Title: Negative-mode metabolites of Arabidopsis thaliana plants grown in soil contaminated with mixed organic pollutants

Arabidopsis thaliana plants were grown in pots of soil carrying a mixture of organic pollutant residues, with or without treatment of the soil with silicon dioxide nanoparticles, which are proposed to lower pollutant uptake into plants. Whole plant material from treated and untreated groups was extracted and surveyed by untargeted reverse-phase liquid chromatography–mass spectrometry in negative ion mode.

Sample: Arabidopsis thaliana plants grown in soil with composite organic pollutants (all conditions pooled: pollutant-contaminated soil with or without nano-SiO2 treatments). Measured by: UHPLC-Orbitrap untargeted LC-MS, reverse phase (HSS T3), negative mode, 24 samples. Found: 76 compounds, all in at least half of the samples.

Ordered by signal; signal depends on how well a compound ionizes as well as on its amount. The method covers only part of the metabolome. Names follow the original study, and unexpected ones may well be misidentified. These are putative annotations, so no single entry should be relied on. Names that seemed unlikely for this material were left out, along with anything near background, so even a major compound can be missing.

FA 18:2;O3; 9,12,13-TriHOME; Citric acid; 9-HOTrE; Neoglucobrassicin; 2-Hydroxypalmitic acid; Phenylalanine; alpha-Dimorphecolic acid; Coriolic acid; DGMG 18:3; Xanthine; Uridine; 4-Methoxyglucobrassicin; MGMG 18:3; Phenylpyruvic acid; LPE 18:3; Azelaic acid; FA 18:3;O2; Glu-Ile; Tryptophan; Val-Ile; LPG 16:0.
FA 18:1;O2; Guanosine; LPE 18:2; gamma-Glu-Tyr; Thr-Ile; N-Acetylglutamic acid; LPE 16:0; 1-O-Sinapoyl-beta-D-glucose; Ala-Gly; Gluconapin; Inosine; Ser-Phe; 4-Hydroxybenzoic acid; LPE 18:1; Chlorophyllide a; Ascorbic acid; Pheophorbide A; UMP; Asn-Phe; 2-Isopropylmalic acid; Glucobrassicin; Ketoleucine.
Ala-Phe; Val-Gln; Glu-Phe; Indole-3-carboxylic acid; Val-Phe; Traumatic acid; Phe-Glu; Phe-Asp; Gly-Tyr; Xanthosine; Gln-Pro; Val-Asp; Rhamnose; Phe-Thr; Deoxyguanosine; 3-Methyl-2-oxovaleric acid; Riboflavin; Val-Asn; Adenosine; Pyropheophorbide a; Suberic acid; GMP.
Pro-Thr; Val-Trp; Glucoalyssin; 10,16-Dihydroxyhexadecanoic acid; dinor-OPDA; Vanillic acid; gamma-Glu-Trp; Glutaric acid; Ser-Trp; Pro-Val.

Oxidized C18 fatty acids, including trihydroxy and hydroxy octadecadienoic and octadecatrienoic acids, lead the list. These are products of lipid oxidation, which can also occur during tissue handling. Indole glucosinolates typical of the Brassicaceae (neoglucobrassicin, 4-methoxyglucobrassicin, glucobrassicin) appear alongside chlorophyll breakdown products such as chlorophyllide a and pheophorbide a.